PC 42:2

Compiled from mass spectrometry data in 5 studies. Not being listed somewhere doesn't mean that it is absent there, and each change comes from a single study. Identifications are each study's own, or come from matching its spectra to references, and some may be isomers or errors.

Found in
- blood serum (Homo sapiens): 1 study
- esophageal squamous cell carcinoma cells (Homo sapiens): 1 study
- blood plasma (Macaca fascicularis with Plasmodium knowlesi): 1 study
- bone marrow plasma (Macaca fascicularis with Plasmodium knowlesi): 1 study
- blood plasma (Macaca mulatta with Plasmodium knowlesi): 1 study
- blood plasma (Rattus norvegicus): 1 study

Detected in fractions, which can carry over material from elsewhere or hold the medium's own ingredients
- bone marrow, blood plasma (Macaca mulatta with Plasmodium knowlesi): 1 study